**Untargeted metabolite profile of fasting EDTA plasma from healthy human adults**

Morning fasting blood was drawn into EDTA tubes from healthy adults who served as controls in a case-control study of idiopathic hyperaldosteronism. In that condition both adrenal glands make too much aldosterone, which raises blood pressure. The plasma was deproteinized with methanol and acetonitrile, and its small molecules were surveyed by hydrophilic-interaction liquid chromatography with high-resolution Orbitrap mass spectrometry, with names confirmed against authentic standards.

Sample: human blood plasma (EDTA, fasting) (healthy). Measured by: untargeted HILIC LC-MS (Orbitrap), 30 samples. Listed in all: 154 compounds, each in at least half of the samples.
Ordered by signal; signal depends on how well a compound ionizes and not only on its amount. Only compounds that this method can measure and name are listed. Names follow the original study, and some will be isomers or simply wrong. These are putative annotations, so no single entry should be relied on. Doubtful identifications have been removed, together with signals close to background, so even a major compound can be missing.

rank,metabolite
1,Carnitine
2,Lactic acid
3,LPC 16:0
4,Palmitic acid
5,Dehydroepiandrosterone sulfate
6,Indoxyl sulfate
7,CAR 2:0
8,Arginine
9,PC 16:0_18:2
10,Choline
11,Linoleic acid
12,3-Methyl-2-oxobutanoic acid
13,Betaine
14,Stearic acid
15,Pyruvic acid
16,Creatinine
17,LPC 18:2
18,LPC 18:1
19,SM 34:1;O2
20,Creatine
21,CAR 8:0
22,2-Hydroxybutyric acid
23,ADMA
24,Cholesterol sulfate
25,PE 36:2
26,Arachidonic acid
27,PC 16:0_22:6
28,PC 18:0_18:1
29,Phosphate
30,Docosahexaenoic acid
31,CAR 4:0
32,Citric acid
33,Leu-Pro
34,Leucine
35,3-Methyl-2-oxovaleric acid
36,Glycerophosphocholine
37,PE P-16:0/20:4
38,Trimethylamine N-oxide
39,LPC O-16:0
40,"N6,N6,N6-Trimethyllysine"
41,PC 36:4
42,Ornithine
43,Hypoxanthine
44,CAR 10:0
45,LPC P-16:0
46,Myristic acid
47,PC 16:0_16:0
48,PC 18:0_22:6
49,Threonine
50,Histidine
51,Uridine
52,LPC 14:0
53,PC P-18:0/20:4
54,SM 18:1;O2/18:1
55,FA 20:1
56,PC O-16:0/22:6
57,SM 18:1;O2/24:1
58,cis-Aconitic acid
59,PC 38:4
60,Pseudouridine
61,CAR 18:1
62,PE 18:0_20:4
63,LPC 15:0
64,N6-Methyllysine
65,Biliverdin
66,LPE 18:2
67,2-Aminobutyric acid
68,Proline
69,CMPF
70,Pregnenolone sulfate
71,FA 20:2
72,PC 14:0_18:1
73,LPC 17:0
74,PE 18:0_22:6
75,PE 38:6
76,LPC P-18:0
77,CAR 18:2
78,Glucose
79,PC P-18:0/22:6
80,PC O-16:0/18:1
81,1-Methyladenosine
82,Lauric acid
83,1-Methylhistidine
84,Glutamine
85,PE O-18:1_20:4
86,PE 36:4
87,LPE 16:0
88,PI 36:2
89,Indole-3-propionic acid
90,Taurine
91,Valine
92,Heptadecanoic acid
93,3-Methylhistidine
94,3-Hydroxydecanoic acid
95,N1-Methyl-2-pyridone-5-carboxamide
96,PE P-16:0/22:6
97,N-Acetylserine
98,Phenylacetylglutamine
99,PI 36:4
100,Xanthine
101,CAR 16:0
102,Deoxycholic acid
103,Serine
104,Glycine
105,myo-Inositol
106,Gluconic acid
107,PC 14:0_16:0
108,Glutarylcarnitine
109,Pentadecanoic acid
110,PE P-18:0/22:6
111,Capric acid
112,PC O-16:0/20:4
113,PI 34:2
114,N-Acetylglutamine
115,Palmitamide
116,Methionine
117,Citrulline
118,Cer 18:1;O2/16:0
119,Cer 18:0;O2/18:0
120,2-Oxoglutaric acid
121,5'-Methylthioadenosine
122,Tricosanoic acid
123,SM 18:1;O2/22:0
124,LPC O-18:0
125,3-Hydroxyoctanoic acid
126,Sphingosine
127,Caprylic acid
128,Dimethylglycine
129,Taurochenodeoxycholic acid
130,3-Hydroxy-3-methylglutaric acid
131,PI 40:6
132,PE 16:0_18:2
133,Cytidine
134,Kynurenic acid
135,N-Acetylmethionine
136,LPI 18:0
137,Glycerophosphoethanolamine
138,SM 32:1;O2
139,Inosine
140,gamma-Tocopherol
141,DG 18:2_18:2
142,Cer 18:1;O2/24:1
143,"1,3,7-Trimethyluric acid"
144,SM 40:2;O2
145,N-Acetylaspartic acid
146,Cholic acid
147,PI 18:0_20:4
148,Glycolithocholic acid
149,N4-Acetylcytidine
150,SM 33:1;O2
151,SM 38:1;O2
152,Cer 18:1;O2/20:0
153,LPC 18:3
154,SM 41:2;O2

Carnitine, acetylcarnitine (CAR 2:0), lactic acid, lysophosphatidylcholines and free fatty acids such as palmitic and linoleic acid lead the list, alongside the adrenal steroid conjugate dehydroepiandrosterone sulfate and the gut-derived uremic solute indoxyl sulfate. Signal in electrospray MS depends strongly on how well each compound ionizes, so this ordering is not a ranking of molar concentrations. Some compounds, such as the caffeine metabolite 1,3,7-trimethyluric acid, reflect diet rather than endogenous metabolism.